Guaijaverin

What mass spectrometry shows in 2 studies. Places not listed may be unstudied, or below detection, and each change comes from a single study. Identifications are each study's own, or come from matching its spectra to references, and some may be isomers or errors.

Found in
leaf (Camellia lanceoleosa) [1 study]
stem (Camellia lanceoleosa) [1 study]
flower (Camellia lanceoleosa) [1 study]
callus (Rhododendron bailiense) [1 study]

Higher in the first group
light (14 h light/10 h dark, 40 days) vs continuous darkness, in seedling-derived callus of Rhododendron bailiense: 5.9× (n=6)

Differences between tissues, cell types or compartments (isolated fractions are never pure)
root vs leaf, in Camellia lanceoleosa: 400× lower (n=3)
stem vs leaf, in Camellia lanceoleosa: 9.9× lower (n=3)